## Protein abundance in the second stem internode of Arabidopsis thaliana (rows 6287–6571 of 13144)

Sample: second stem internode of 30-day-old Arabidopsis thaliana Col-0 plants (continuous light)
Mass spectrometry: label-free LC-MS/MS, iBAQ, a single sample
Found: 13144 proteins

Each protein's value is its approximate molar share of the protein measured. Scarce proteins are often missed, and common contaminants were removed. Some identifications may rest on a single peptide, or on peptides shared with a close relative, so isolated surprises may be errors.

| gene | name | amount (ppm) |
| --- | --- | --- |
| At1g58280 | Phosphoglycerate mutase-like protein 2 | 6.5 |
| CXE11 | Probable carboxylesterase 11 | 6.5 |
| At4g32920 | Uncharacterized protein AT4g32920 | 6.5 |
| At3g50370 | Uncharacterized protein | 6.5 |
| At5g12190 | Splicing factor 3B subunit 6-like protein | 6.5 |
| At4g13150 | Transmembrane protein | 6.5 |
| DET2 | Steroid 5-alpha-reductase DET2 | 6.5 |
| At1g72170 | MICOS complex subunit Mic10 | 6.5 |
| OTU4 | OVARIAN TUMOR DOMAIN-containing deubiquitinating enzyme 4 | 6.5 |
| At1g30440 | BTB/POZ domain-containing protein At1g30440 | 6.5 |
| At1g51540 | At1g51540 | 6.5 |
| At1g50570 | At1g50570 | 6.5 |
| At2g45260 | Myosin-4 protein (DUF641) | 6.5 |
| At1g19690 | At1g19690 | 6.4 |
| At4g32900 | peptidyl-tRNA hydrolase | 6.4 |
| NPGR2 | Protein NPGR2 | 6.4 |
| At3g09100 | mRNA guanylyltransferase | 6.4 |
| SRF8 | Protein STRUBBELIG-RECEPTOR FAMILY 8 | 6.4 |
| BI-1 | Bax inhibitor 1 | 6.4 |
| PPR336 | Small ribosomal subunit protein mS86 (rPPR1) | 6.4 |
| At1g71080 | (thale cress) hypothetical protein | 6.4 |
| EXLB1 | Expansin-like B1 | 6.4 |
| AOX1A | Ubiquinol oxidase 1a, mitochondrial | 6.4 |
| SCPL40 | Serine carboxypeptidase-like 40 | 6.4 |
| CKL12 | Casein kinase 1-like protein 12 | 6.4 |
| At1g21370 | (thale cress) hypothetical protein | 6.4 |
| At1g16810 | (thale cress) hypothetical protein | 6.4 |
| At1g25420 | Uncharacterized protein At1g25420 | 6.4 |
| At1g09160 | Probable protein phosphatase 2C 5 | 6.4 |
| EIF4B3 | Eukaryotic translation initiation factor 4B3 | 6.4 |
| At5g56140 | KH domain-containing protein At5g56140 | 6.4 |
| At2g46000 | At2g46000 | 6.4 |
| PROT2 | Proline transporter 2 | 6.4 |
| At1g04900 | Protein arginine methyltransferase NDUFAF7 | 6.4 |
| At2g40110 | Protein yippee-like | 6.4 |
| PME64 | Probable pectinesterase/pectinesterase inhibitor 64 | 6.4 |
| At5g61660 | AT5G61660 protein | 6.4 |
| CAX1 | Vacuolar cation/proton exchanger 1 | 6.4 |
| XI-F | Myosin-12 | 6.4 |
| PES2 | Phytyl ester synthase 2, chloroplastic | 6.4 |
| ELP1 | Elongator complex protein 1 | 6.3 |
| ATG7 | Ubiquitin-like modifier-activating enzyme atg7 | 6.3 |
| At3g11230 | Protein yippee-like At3g11230 | 6.3 |
| AT1G24560 |  | 6.3 |
| At5g16890 | Exostosin family protein | 6.3 |
| APSR1 | Protein ALTERED PHOSPHATE STARVATION RESPONSE 1 | 6.3 |
| SYP21 | Syntaxin-21 | 6.3 |
| At1g71430 | Uncharacterized protein | 6.3 |
| SR30 | Serine/arginine-rich splicing factor SR30 | 6.3 |
| At1g03370 | C2 and GRAM domain-containing protein At1g03370 | 6.3 |
| WAP | WPP domain-associated protein | 6.3 |
| JMJ14 | Lysine-specific demethylase JMJ14 | 6.3 |
| ABCB29 | ABC transporter B family member 29, chloroplastic | 6.3 |
| RABG2 | Ras-related protein RABG2 | 6.3 |
| MPP10 | M phase phosphoprotein 10 | 6.3 |
| OPT7 | Oligopeptide transporter 7 | 6.3 |
| D14 | Strigolactone esterase D14 | 6.3 |
| ADT4 | Arogenate dehydratase 4, chloroplastic | 6.3 |
| CML10 | Calmodulin-like protein 10 | 6.3 |
| At4g18905 | Transducin/WD40 repeat-like superfamily protein | 6.3 |
| At1g19370 | F18O14.9 | 6.3 |
| SEC61G3 | Protein transport protein Sec61 subunit gamma-3 | 6.3 |
| CAD6 | Probable cinnamyl alcohol dehydrogenase 6 | 6.3 |
| RFC3 | Replication factor C subunit 3 | 6.3 |
| At5g05360 | At5g05360 | 6.3 |
| At4g06599 | Ubiquitin-like domain-containing CTD phosphatase | 6.3 |
| CAT9 | Cationic amino acid transporter 9, chloroplastic | 6.3 |
| At1g20370 | F14O10.3 protein | 6.3 |
| CPL4 | RNA polymerase II C-terminal domain phosphatase-like 4 | 6.3 |
| At5g06120 | ARM repeat superfamily protein | 6.3 |
| At1g02150 | Pentatricopeptide repeat-containing protein At1g02150 | 6.3 |
| At2g46560 | Uncharacterized protein At2g46560 | 6.3 |
| SNL2 | Paired amphipathic helix protein Sin3-like 2 | 6.3 |
| At1g28150 | UPF0426 protein At1g28150, chloroplastic | 6.3 |
| MAP65-8 | 65-kDa microtubule-associated protein 8 | 6.2 |
| HDA9 | Histone deacetylase 9 | 6.2 |
| PCO4 | Plant cysteine oxidase 4 | 6.2 |
| At3g26085 | CAAX amino terminal protease family protein | 6.2 |
| VPS37-1 | Vacuolar protein-sorting-associated protein 37 homolog 1 | 6.2 |
| At1g33610 | Uncharacterized protein | 6.2 |
| AHL9 | AT-hook motif nuclear-localized protein 9 | 6.2 |
| GUX3 | Putative UDP-glucuronate:xylan alpha-glucuronosyltransferase 3 | 6.2 |
| At1g13130 | At1g13130 | 6.2 |
| GLO5 | Glycolate oxidase 3 | 6.2 |
| ARS1 | Protein ABA AND ROS SENSITIVE 1 | 6.2 |
| At3g11530 | Vacuolar protein sorting 55 (VPS55) family protein | 6.2 |
| UGE3 | Bifunctional UDP-glucose 4-epimerase and UDP-xylose 4-epimerase 3 | 6.2 |
| TAF9 | Transcription initiation factor TFIID subunit 9 | 6.2 |
| ALG9 | Alpha-1,2-mannosyltransferase ALG9 | 6.2 |
| ALN | Allantoinase | 6.2 |
| MEX1 | Maltose excess protein 1, chloroplastic | 6.2 |
| At3g13150 | Pentatricopeptide repeat-containing protein At3g13150 | 6.2 |
| ATAB2 | Protein TAB2 homolog, chloroplastic | 6.2 |
| TPR2 |  | 6.2 |
| DGK1 | Diacylglycerol kinase 1 | 6.2 |
| LARP1C | La-related protein 1C | 6.2 |
| ISE2 | DExH-box ATP-dependent RNA helicase DExH15 chloroplastic | 6.2 |
| LAF3 | Protein LONG AFTER FAR-RED 3 | 6.2 |
| At1g25530 | Lysine histidine transporter-like 6 | 6.2 |
| SUVH9 | Histone-lysine N-methyltransferase family member SUVH9 | 6.2 |
| MTPC4 | Metal tolerance protein C4 | 6.2 |
| PAPS1 | Nuclear poly(A) polymerase 1 | 6.2 |
| At5g06770 | Zinc finger CCCH domain-containing protein 52 | 6.2 |
| BHLH79 | Transcription factor bHLH79 | 6.2 |
| TMK1 | Receptor protein kinase TMK1 | 6.2 |
| CYP57 | Peptidyl-prolyl cis-trans isomerase CYP57 | 6.2 |
| PHOX3 | Protein PHOX3 | 6.2 |
| CRL | Chromophore lyase CRL, chloroplastic | 6.2 |
| MRF2 | MA3 DOMAIN-CONTAINING TRANSLATION REGULATORY FACTOR 2 | 6.2 |
| GLCAT14A | Beta-glucuronosyltransferase GlcAT14A | 6.2 |
| ABIL1 | Protein ABIL1 | 6.2 |
| HUA1 | Zinc finger CCCH domain-containing protein 37 | 6.2 |
| At1g28570 | GDSL esterase/lipase At1g28570 | 6.2 |
| At5g15810 | tRNA (guanine(26)-N(2))-dimethyltransferase 1 | 6.2 |
| INVA | Alkaline/neutral invertase A, mitochondrial | 6.1 |
| SOBIR1 | Leucine-rich repeat receptor-like serine/threonine/tyrosine-protein kinase SOBIR1 | 6.1 |
| At1g15470 | Serine-threonine kinase receptor-associated protein | 6.1 |
| GOLS2 | Galactinol synthase 2 | 6.1 |
| At1g20540 | Transducin/WD40 repeat-like superfamily protein | 6.1 |
| At1g02370 | Pentatricopeptide repeat-containing protein At1g02370, mitochondrial | 6.1 |
| At5g47800 | BTB/POZ domain-containing protein At5g47800 | 6.1 |
| BRIX1-2 | Ribosome biogenesis protein BRX1 homolog 2 | 6.1 |
| At4g19060 | Probable disease resistance protein At4g19060 | 6.1 |
| At3g62810 | (thale cress) hypothetical protein | 6.1 |
| PME1 | Pectinesterase 1 | 6.1 |
| ASK8 | Shaggy-related protein kinase theta | 6.1 |
| At5g14710 | (thale cress) hypothetical protein | 6.1 |
| At4g40050 | Signal transducer, putative (DUF3550/UPF0682) | 6.1 |
| At3g47630 | Phosphatidate cytidylyltransferase, mitochondrial | 6.1 |
| INT1 | Inositol transporter 1 | 6.1 |
| HXK3 | Hexokinase-3 | 6.1 |
| At1g64355 | 1-acyl-sn-glycerol-3-phosphate acyltransferase | 6.1 |
| TPS10 | Probable alpha,alpha-trehalose-phosphate synthase [UDP-forming] 10 | 6.1 |
| At1g71170 | Probable 3-hydroxyisobutyrate dehydrogenase-like 2, mitochondrial | 6.1 |
| SMG7 | Nonsense-mediated mRNA decay factor SMG7 | 6.1 |
| GRIK2 | Serine/threonine-protein kinase GRIK2 | 6.1 |
| AT5G02710 |  | 6.1 |
| PCMP-E47 | Pentatricopeptide repeat-containing protein At2g03380, mitochondrial | 6.1 |
| PME59 | Probable pectinesterase/pectinesterase inhibitor 59 | 6.1 |
| At1g74530 | At1g74530 | 6.1 |
| AT2G45730 |  | 6.1 |
| At1g63820 | CCT motif family protein | 6.1 |
| CYP40 | Peptidyl-prolyl cis-trans isomerase CYP40 | 6.1 |
| PDLP7 | Plasmodesmata-located protein 7 | 6.1 |
| VIL1 | VIN3-like protein 1 | 6.1 |
| AT5G50650 |  | 6.1 |
| At5g04060 | Probable methyltransferase PMT7 | 6.1 |
| At1g62850 | Class I peptide chain release factor | 6.1 |
| At1g08040 | Trimethylguanosine synthase (DUF707) | 6.1 |
| At4g08960 | Serine/threonine-protein phosphatase 2A activator | 6.1 |
| At2g19780 | Cell wall hydroxyproline-rich glycoprotein | 6.1 |
| SEC1A | Berberine bridge enzyme-like 1 | 6.1 |
| HPGT2 | Hydroxyproline O-galactosyltransferase HPGT2 | 6.1 |
| At4g38640 | Choline transporter-like protein | 6.1 |
| At5g15980 | Small ribosomal subunit protein mS81 (rPPR8) | 6.1 |
| MBD2 | Methyl-CpG-binding domain-containing protein 2 | 6 |
| At3g59630 | 2-(3-amino-3-carboxypropyl)histidine synthase subunit 2 | 6 |
| AT4G169907 |  | 6 |
| At4g40042 | Signal peptidase complex subunit 1 | 6 |
| NUP160 | Nuclear pore complex protein NUP160 | 6 |
| THO3 | THO complex subunit 3 | 6 |
| BLH1 | BEL1-like homeodomain protein 1 | 6 |
| UGT90A1 | UDP-glycosyltransferase 90A1 | 6 |
| At2g21190 | ER lumen protein retaining receptor family protein | 6 |
| FAD6 | Omega-6 fatty acid desaturase, chloroplastic | 6 |
| At5g63670 | Transcription elongation factor SPT4 homolog 2 | 6 |
| ARO4 |  | 6 |
| At3g04500 | (thale cress) hypothetical protein | 6 |
| SYD | Chromatin structure-remodeling complex protein SYD | 6 |
| At3g01060 | Lysine-tRNA ligase | 6 |
| SK2 | Shikimate kinase 2, chloroplastic | 6 |
| MIF1 | Mini zinc finger protein 1 | 6 |
| At5g01950 | non-specific serine/threonine protein kinase | 6 |
| NUP214 | Nuclear pore complex protein NUP214 | 6 |
| At5g61820 | Stress up-regulated Nod 19 protein | 6 |
| At1g62010 | Mitochondrial transcription termination factor family protein | 6 |
| CRK4 | CDPK-related kinase 4 | 6 |
| LACS2 | Long chain acyl-CoA synthetase 2 | 6 |
| At1g09910 | rhamnogalacturonan endolyase | 6 |
| At5g47330 | Uncharacterized protein | 6 |
| PRT6 | E3 ubiquitin-protein ligase PRT6 | 6 |
| At1g55840 | At1g55840/F14J16_2 | 6 |
| At1g73350 | Ankyrin repeat protein | 6 |
| At2g39400 | Serine aminopeptidase S33 domain-containing protein | 6 |
| At3g42628 | Phosphoenolpyruvate carboxylase | 6 |
| CENH3 | Histone H3-like centromeric protein CENH3 | 6 |
| STP13 | Sugar transport protein 13 | 6 |
| CSLA2 | Glucomannan 4-beta-mannosyltransferase 2 | 6 |
| At4g36180 | Probable LRR receptor-like serine/threonine-protein kinase At4g36180 | 6 |
| At5g09300 | 2-oxoisovalerate dehydrogenase subunit alpha 2, mitochondrial | 6 |
| SBT2.5 | Subtilisin-like protease SBT2.5 | 6 |
| PME12 | Probable pectinesterase/pectinesterase inhibitor 12 | 6 |
| At2g44970 | Uncharacterized protein At2g44970 | 5.9 |
| FPGS3 | Folylpolyglutamate synthase | 5.9 |
| At3g08960 | ARM repeat superfamily protein | 5.9 |
| TPR16 |  | 5.9 |
| At4g27020 | AT4g27020/F10M23_360 | 5.9 |
| At4g27390 | Uncharacterized protein AT4g27390 | 5.9 |
| AT5G43400 |  | 5.9 |
| At1g65560 | Zinc-binding dehydrogenase family protein | 5.9 |
| At2g31240 | Putative kinesin light chain | 5.9 |
| ARP | DNA-(apurinic or apyrimidinic site) endonuclease, chloroplastic | 5.9 |
| At3g27390 | Uncharacterized membrane protein At3g27390 | 5.9 |
| CYP94D2 |  | 5.9 |
| At3g03305 | Putative metallophosphoesterase At3g03305 | 5.9 |
| BGAL15 | Beta-galactosidase 15 | 5.9 |
| At1g65220 | W2 domain-containing protein | 5.9 |
| PUB11 | U-box domain-containing protein 11 | 5.9 |
| FIS1B | Mitochondrial fission 1 protein B | 5.9 |
| SDH3-1 |  | 5.9 |
| PLDBETA1 | Phospholipase D beta 1 | 5.9 |
| UPF3 | Regulator of nonsense transcripts UPF3 | 5.9 |
| At1g07650 | Probable LRR receptor-like serine/threonine-protein kinase At1g07650 | 5.9 |
| GHR1 | LRR receptor-like serine/threonine-protein kinase GHR1 | 5.9 |
| At4g25290 | DNA photolyase | 5.9 |
| At4g18372 | Small nuclear ribonucleoprotein family protein | 5.9 |
| CYP65 | Peptidyl-prolyl cis-trans isomerase CYP65 | 5.9 |
| SRK2C | Serine/threonine-protein kinase SRK2C | 5.9 |
| FTSHI3 | Probable inactive ATP-dependent zinc metalloprotease FTSHI 3, chloroplastic | 5.9 |
| ACA4 | Calcium-transporting ATPase 4, plasma membrane-type | 5.9 |
| EML | Embryogenesis-like protein | 5.9 |
| HAG3 | Elongator complex protein 3 | 5.9 |
| VTE5 | Phytol kinase 1, chloroplastic | 5.9 |
| ECA4 | Calcium-transporting ATPase 4, endoplasmic reticulum-type | 5.9 |
| At3g29170 | (thale cress) hypothetical protein | 5.9 |
| MTA | N(6)-adenosine-methyltransferase MT-A70-like | 5.9 |
| PAT07 | Probable protein S-acyltransferase 7 | 5.9 |
| AT4G17420 |  | 5.9 |
| At3g02220 | Small acidic-like protein | 5.9 |
| AATL1 | Lysine histidine transporter-like 8 | 5.9 |
| At3g04470 | Uncharacterized protein At3g04470 | 5.9 |
| At1g23205 | (thale cress) hypothetical protein | 5.9 |
| MIF2 | Mini zinc finger protein 2 | 5.8 |
| SYP122 | Syntaxin-122 | 5.8 |
| At5g59210 | Myosin heavy chain-like protein | 5.8 |
| B'ETA | Serine/threonine protein phosphatase 2A 59 kDa regulatory subunit B' eta isoform | 5.8 |
| At4g14368 | Regulator of chromosome condensation (RCC1) family protein | 5.8 |
| At2g41900 | Zinc finger CCCH domain-containing protein 30 | 5.8 |
| PIN3 | Auxin efflux carrier component 3 | 5.8 |
| AT5G10700 |  | 5.8 |
| At5g38220 | Serine aminopeptidase S33 domain-containing protein | 5.8 |
| THY-2 | Bifunctional dihydrofolate reductase-thymidylate synthase 2 | 5.8 |
| DXO1 | NAD-capped RNA hydrolase DXO1 | 5.8 |
| PDLP1 | Plasmodesmata-located protein 1 | 5.8 |
| WAVH1 | E3 ubiquitin-protein ligase WAVH1 | 5.8 |
| At1g28600 | GDSL esterase/lipase At1g28600 | 5.8 |
| PBL1 | Probable serine/threonine-protein kinase PBL1 | 5.8 |
| At1g30070 | Calcyclin-binding protein | 5.8 |
| ATEXO70E1 |  | 5.8 |
| PIS1 | CDP-diacylglycerol--inositol 3-phosphatidyltransferase 1 | 5.8 |
| LPXC5 |  | 5.8 |
| WRKY4 | Probable WRKY transcription factor 4 | 5.8 |
| At2g43240 | CMP-sialic acid transporter 2 | 5.8 |
| RLP54 | Receptor-like protein 54 | 5.8 |
| At5g25240 | Stress induced protein | 5.8 |
| AT5G10200 |  | 5.8 |
| At4g37660 | AT4g37660/F19F18_150 | 5.8 |
| TOP1A | DNA topoisomerase 1 alpha | 5.8 |
| PBL16 | Probable serine/threonine-protein kinase PBL16 | 5.8 |
| KAKU4 | Protein KAKU4 | 5.8 |
| NOP2C | rRNA (cytosine-C(5))-methyltransferase NOP2C | 5.8 |
| ALMT5 | Aluminum-activated malate transporter 5 | 5.8 |
| At2g18630 | UPF0496 protein At2g18630 | 5.8 |
| At1g11480 | Eukaryotic translation initiation factor-like protein | 5.8 |
| PBL21 | Probable serine/threonine-protein kinase PBL21 | 5.8 |
| At4g13730 | Ypt/Rab-GAP domain of gyp1p superfamily protein | 5.8 |
| PEX19-1 | Peroxisome biogenesis protein 19-1 | 5.8 |
| PCR5 | Protein PLANT CADMIUM RESISTANCE 5 | 5.8 |
| At5g10320 | ATP synthase subunit B | 5.8 |
| APUM24 | Pumilio homolog 24 | 5.8 |
| OPT4 | Oligopeptide transporter 4 | 5.8 |
| HAB1 | Protein phosphatase 2C 16 | 5.8 |
| RPL7A | Large ribosomal subunit protein uL30z | 5.8 |
| At2g29900 | Presenilin-like protein At2g29900 | 5.8 |
| CK1 | Probable choline kinase 1 | 5.8 |
| At5g25080 | Nuclear nucleic acid-binding protein C1D | 5.8 |
| ACS12 | Probable aminotransferase ACS12 | 5.7 |
| POB1 | BTB/POZ domain-containing protein POB1 | 5.7 |
| At5g18250 | Transmembrane protein | 5.7 |
| At3g26580 | (thale cress) hypothetical protein | 5.7 |
| DMR6 | Protein DOWNY MILDEW RESISTANCE 6 | 5.7 |
| At1g77930 | J domain-containing protein | 5.7 |
| At1g13190 | F3F19.21 protein | 5.7 |
| INDH | Iron-sulfur protein required for NADH dehydrogenase, mitochondrial | 5.7 |
| At1g53880 | Translation initiation factor eIF2B subunit alpha | 5.7 |